N-Acetylphenylalanine

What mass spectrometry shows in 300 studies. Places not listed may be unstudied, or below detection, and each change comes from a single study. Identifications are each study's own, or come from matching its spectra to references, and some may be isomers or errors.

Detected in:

feces (Mus musculus); 37 studies
blood serum (Mus musculus); 31 studies
feces (Homo sapiens); 27 studies
blood serum (Homo sapiens); 22 studies
blood plasma (Homo sapiens); 22 studies
urine (Homo sapiens); 9 studies
blood serum (Rattus norvegicus); 9 studies
blood plasma (Mus musculus); 8 studies
cecal contents (Mus musculus); 8 studies
liver (Mus musculus); 8 studies
cecal contents (Gallus gallus); 6 studies
intestinal contents (Mus musculus); 5 studies
colon contents (Mus musculus); 5 studies
saliva (Homo sapiens); 4 studies
cecal contents (Rattus norvegicus); 4 studies
blood serum (Sus scrofa); 4 studies
blood plasma (Bos taurus); 3 studies
brain (Mus musculus); 3 studies
colon (Mus musculus); 3 studies
feces (Rattus norvegicus); 3 studies
rumen fluid (Bos taurus); 2 studies
blood serum (Bos taurus); 2 studies
rumen fluid (Capra hircus); 2 studies
placenta (Mus musculus); 2 studies
gastrocnemius muscle (Mus musculus); 2 studies
quadriceps muscle (Mus musculus); 2 studies
intestinal contents (Acrossocheilus fasciatus); 1 study
leaf (Amaranthus caudatus); 1 study
leaf (Amaranthus cruentus); 1 study
seed (Amaranthus cruentus); 1 study
leaf (Amaranthus hypochondriacus); 1 study
whole organism (Bombyx mori); 1 study
liver (Bos grunniens); 1 study
rumen fluid (Bos grunniens); 1 study
rectal contents (Bos taurus); 1 study
blood serum (Canis lupus familiaris); 1 study
feces (Cervus elaphus); 1 study
seed (Chenopodium quinoa); 1 study
hindgut (Cyprinus carpio); 1 study
hindgut (Cyprinus carpio with Aeromonas hydrophila); 1 study
whole body (Drosophila melanogaster); 1 study
blood serum (Felis catus); 1 study
feces (Felis catus); 1 study
blood plasma (Gallus gallus); 1 study
blood plasma (Gallus gallus with Mycoplasma synoviae); 1 study
blood serum (Gallus gallus); 1 study
cecum (Gallus gallus); 1 study
feces (Gallus gallus); 1 study
liver (Gallus gallus); 1 study
subcutaneous adipose tissue (Gallus gallus domesticus); 1 study
HEK293 cells (Homo sapiens); 1 study
liver (Homo sapiens); 1 study
bronchoalveolar lavage fluid (Homo sapiens with Mycoplasma pneumoniae); 1 study
colostrum (Homo sapiens); 1 study
breast milk (Homo sapiens); 1 study
kidney (Homo sapiens); 1 study
biliary organoids (Homo sapiens); 1 study
nasal lavage fluid (Homo sapiens); 1 study
sputum (Homo sapiens); 1 study
Ramos cells (Homo sapiens); 1 study
PC-3M cells (Homo sapiens); 1 study
skin (Homo sapiens); 1 study
patient-derived xenograft tumor (Homo sapiens with Mus musculus); 1 study
breast tumor (Homo sapiens); 1 study
meconium (Homo sapiens); 1 study
MCF-7 cells (Homo sapiens); 1 study
MDA-MB-231 cells (Homo sapiens); 1 study
glioblastoma xenograft (Homo sapiens with Mus musculus); 1 study
colorectum (Homo sapiens); 1 study
follicular fluid (Homo sapiens); 1 study
Panc 10.05 cells (Homo sapiens); 1 study
synovial fluid (Homo sapiens); 1 study
ISE6 cells (Ixodes scapularis); 1 study
ISE6 cells (Ixodes scapularis with Anaplasma phagocytophilum); 1 study
ISE6 cells (Ixodes scapularis with Borrelia burgdorferi); 1 study
ISE6 cells (Ixodes scapularis with Rickettsia buchneri); 1 study
forewing (Lycorma delicatula); 1 study
seed (Medicago truncatula); 1 study
intestinal contents (Micropterus salmoides); 1 study
duodenal contents (Mus musculus); 1 study
jejunal contents (Mus musculus); 1 study
ileal contents (Mus musculus); 1 study
feces (Mus musculus with Romboutsia ilealis); 1 study
feces (Mus musculus with Chlamydia muridarum); 1 study
MSIE cells (Mus musculus); 1 study
intestine (Mus musculus); 1 study
lung (Mus musculus); 1 study
colonic contents (Mus musculus); 1 study
gut contents (Mus musculus); 1 study
small intestinal content (Mus musculus); 1 study
epididymal white adipose tissue (Mus musculus); 1 study
skeletal muscle (Mus musculus); 1 study
visceral white adipose tissue (Mus musculus); 1 study
embryonic stem cells (Mus musculus); 1 study
prostate (Mus musculus); 1 study
fetal serum (Mus musculus); 1 study
cerebral cortex (Mus musculus); 1 study
embryonic fibroblasts (Mus musculus); 1 study
peritoneal macrophages (Mus musculus); 1 study
striatum (Mus musculus); 1 study
heart (Mus musculus); 1 study
grain (Oryza sativa); 1 study
rumen fluid (Ovis aries); 1 study
colonic contents (Ovis aries); 1 study
feces (Ovis aries); 1 study
trigeminal nucleus caudalis (Rattus norvegicus); 1 study
urine (Rattus norvegicus); 1 study
feces (Rhinolophus ferrumequinum); 1 study
cultured cells (Saccharomyces cerevisiae); 1 study
intestine (Seriola dumerili); 1 study
intestinal contents (Siniperca chuatsi); 1 study
whole plant (Spirodela polyrhiza); 1 study
cultured cells (Streptomyces virginiae); 1 study
oocytes (Sus scrofa); 1 study
blood plasma (Sus scrofa); 1 study
feces (Sus scrofa); 1 study
cervix (Sus scrofa); 1 study
colon contents (Sus scrofa); 1 study
heart (Sus scrofa); 1 study
jejunal contents (Sus scrofa); 1 study
feces (Taeniopygia guttata); 1 study
feces (Trachemys scripta elegans); 1 study
mycelium (Verticillium dahliae); 1 study
fermented mung bean sour liquid (microbial community with Vigna radiata); 1 study
supragingival dental plaque (microbial community with Homo sapiens); 1 study

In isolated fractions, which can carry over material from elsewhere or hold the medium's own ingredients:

cultured cells, culture medium (Acinetobacter lwoffii); 1 study
cultured cells, culture medium (Akkermansia muciniphila); 1 study
cultured cells, culture medium (Bacillus sp. HC-1); 1 study
root apoplastic fluid, culture medium (Brassica rapa with Pseudomonas sp.); 1 study
cultured cells, culture medium (Enterococcus faecalis); 1 study
cultured cells, culture medium (Gordonia sp. HAEJ-1); 1 study
Ect1/E6E7 cells, culture medium (Homo sapiens); 1 study
Ect1/E6E7 cells, culture medium (Homo sapiens with Acinetobacter lwoffii); 1 study
gastric cancer organoids, culture medium (Homo sapiens); 1 study
Caco-2 cells, culture medium (Homo sapiens); 1 study
HepaRG cells, culture medium (Homo sapiens); 1 study
hepatocytes, culture medium (Homo sapiens); 1 study
cultured cells, culture medium (Klebsiella aerogenes); 1 study
cultured cells, culture medium (Leucobacter sp. HA-1 with Bacillus sp. HC-1); 1 study
cultured cells, culture medium (Leucobacter sp. HA-1 with Gordonia sp. HAEJ-1); 1 study
cultured cells, culture medium (Morganella morganii); 1 study
MSIE cells, culture medium (Mus musculus); 1 study
cultured cells, culture medium (Proteus mirabilis); 1 study
cultured cells, culture medium (Providencia stuartii); 1 study
cultured cells, culture medium (Sphingomonas montis); 1 study
cultured cells, culture medium (Staphylococcus aureus); 1 study
synthetic bacterial community culture, culture medium (microbial community); 1 study

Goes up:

786-O ccRCC cells vs non-tumour HEK-293 cells, in conditioned medium of human 786-O clear cell renal carcinoma cells vs conditioned medium of human HEK-293 cells: 5.7x (n=8)
acute GvHD onset vs no GvHD, both after allogeneic stem cell transplant, in EDTA blood plasma of adults: 1.5x (n=12)
transplant recipients at acute GvHD onset vs healthy sibling donors, in EDTA blood plasma of adults: 1.9x (n=12)
carbapenem-susceptible K. pneumoniae sepsis vs culture-negative sepsis, in serum of adult sepsis patients: 1.7x (n=15)
critical vs asymptomatic COVID-19, in serum of adult COVID-19 patients without major comorbidities: 1.8x (n=5)
fatal vs asymptomatic COVID-19, in serum of adult COVID-19 patients without major comorbidities: 2.5x (n=16)
DSS-induced colitis vs healthy control, in colon tissue of male C57BL/6 mice: 1.9x (n=6)
post-cholecystectomy diarrhea vs healthy, in human stool: 1.6x (n=17)
azithromycin exposure vs no antibiotic, in feces of male C57BL/6J mice: 2.7x (n=10)
bacterial colonization vs germ-free, at 9 weeks, in feces of gnotobiotic C57BL/6J mice: 9.1x (n=4)
bacteria plus yeast colonization vs germ-free, at 9 weeks, in feces of gnotobiotic C57BL/6J mice: 8.7x (n=4)
bacteria plus yeasts vs yeasts alone, at 4 weeks, in feces of gnotobiotic C57BL/6J mice: 5.3x (n=3)
day 20 post-fermentation vs day 0 steamed beans, in black soybeans during Sojae Semen Praeparatum fermentation: 26x (n=3)
day 20 post-fermentation vs day 5 pre-fermentation, in black soybeans during Sojae Semen Praeparatum fermentation: 12x (n=3)
IDGF knockout vs wild type, fourth instar, in hemolymph of Bombyx mori larvae of strain N4: 5.6x (n=6)
IDGF knockout vs wild type, fifth instar, in hemolymph of Bombyx mori larvae of strain N4: 2.4x (n=6)
cultivar Emerald Tassels vs Coral Fountain, in leaves of 2-month-old greenhouse-grown Amaranthus caudatus plants: 1.9x (n=3)
embryonic day 19.5 vs 15.5, in liver of mouse embryos in late gestation: 8.9x (n=6)
mild to moderate hepatic steatosis vs healthy liver, in liver of 90-week-old Rhode Island Red hens: 1.6x (n=7)
KMT9α siRNA knockdown vs control siRNA (72 h), in human PC-3M prostate cancer cells: 2.1x (n=6)
chronic kidney disease vs healthy, in human urine: 1.6x (n=9)

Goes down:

confrontation culture with fungal pathogen vs KH13 grown alone, in mycelium of Streptomyces strain KH13 (Streptomyces virginiae) scraped from CPDA plates: 2.4x (n=3)
therapeutic D-lactate-free probiotic vs none, both with DSS colitis, in feces of adult C57BL/6J mice: 1.7x (n=10)
ccRCC tumour vs adjacent normal kidney, in surgically resected human kidney tissue from clear cell renal cell carcinoma patients: 5x (n=11)
L. salivarius KS1018 1.5 × 10^9 CFU/day (56 days) vs no probiotic, in rumen fluid of male Hu lambs: 1.6x (n=7)
refed with glucose (1 h) vs fasted, after 7 days of high sugar diet, in bodies (thorax and abdomen) of adult male Drosophila melanogaster (w1118CS): 1.6x (n=5)
high sugar diet (7 days) vs control diet, both refed with glucose, in bodies (thorax and abdomen) of adult male Drosophila melanogaster (w1118CS): 2.4x (n=5)